Short-chain fatty acids in serum of untreated mice bearing orthotopic breast tumours

Blood serum was taken at death from untreated control mice carrying breast tumours grown in the mammary fat pad. The study tested whether oral plant polysaccharides, alone or with low-dose gemcitabine, reshape the gut microbiota. Short-chain fatty acids, which gut bacteria produce by fermenting dietary fibre, were quantified by targeted gas chromatography–mass spectrometry against calibration curves.

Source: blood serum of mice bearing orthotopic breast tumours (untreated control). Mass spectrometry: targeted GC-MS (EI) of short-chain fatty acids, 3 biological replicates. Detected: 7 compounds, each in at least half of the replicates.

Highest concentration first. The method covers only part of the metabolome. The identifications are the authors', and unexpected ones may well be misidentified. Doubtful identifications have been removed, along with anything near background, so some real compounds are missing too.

Acetic acid; Butyric acid; Propionic acid; Valeric acid; Caproic acid; Isobutyric acid; Isovaleric acid.

Acetic acid far outweighs the other short-chain fatty acids, followed by butyric and propionic acids, which fits the colon releasing mostly acetate into the circulation. The branched-chain acids isobutyric and isovaleric acid, which come from bacterial fermentation of valine and leucine, are the least abundant of those measured.